Title: Phosphorus stress versus nutrient-replete growth in the haptophyte Prymnesium polylepis: targeted negative-mode metabolites

Prymnesium (Chrysochromulina) polylepis was grown in nutrient-replete L1 medium or with phosphate lowered to 0.2 µM (nitrate 5 µM). Stressed cultures were harvested once growth had slowed. Intracellular metabolites were quantified per cell by targeted LC-MS/MS in negative mode.

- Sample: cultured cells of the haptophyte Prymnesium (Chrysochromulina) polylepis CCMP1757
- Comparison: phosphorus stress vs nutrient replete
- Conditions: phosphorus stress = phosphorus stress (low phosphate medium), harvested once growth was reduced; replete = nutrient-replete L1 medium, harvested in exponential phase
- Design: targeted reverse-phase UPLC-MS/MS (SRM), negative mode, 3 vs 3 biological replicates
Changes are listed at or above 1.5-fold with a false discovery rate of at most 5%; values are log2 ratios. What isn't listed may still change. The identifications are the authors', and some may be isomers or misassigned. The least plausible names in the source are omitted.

Of 26 compounds tested, 3 were higher and 4 lower in “phosphorus stress” than in “replete”.

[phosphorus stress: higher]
Citric acid: +3.5, 3/3 agree; Xanthosine: +1.6, 3/3 agree; Ribose 5-phosphate: +1.2, 3/3 agree.

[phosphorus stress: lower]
AMP: -2.7, 2/2 agree; UDP-glucose: -2.5, 3/3 agree; Glutamic acid: -1.7, 3/3 agree; Malic acid: -1.3, 3/3 agree.

Citric acid showed the largest rise. The phosphorylated compounds AMP and UDP-glucose were among those lower, which fits limited phosphate.